CAR 4:1

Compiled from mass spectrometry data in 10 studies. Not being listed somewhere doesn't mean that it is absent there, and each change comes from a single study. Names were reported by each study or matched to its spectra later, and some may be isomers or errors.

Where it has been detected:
urine (Homo sapiens)	3 studies
blood plasma (Homo sapiens)	2 studies
blood serum (Homo sapiens)	1 study
glioblastoma xenograft (Homo sapiens with Mus musculus)	1 study
placenta (Mus musculus)	1 study
quadriceps muscle (Mus musculus)	1 study
striatum (Mus musculus)	1 study
blood plasma (Rattus norvegicus)	1 study

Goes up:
blood serum of adults | end-stage renal disease vs healthy | 2.2× (n=68)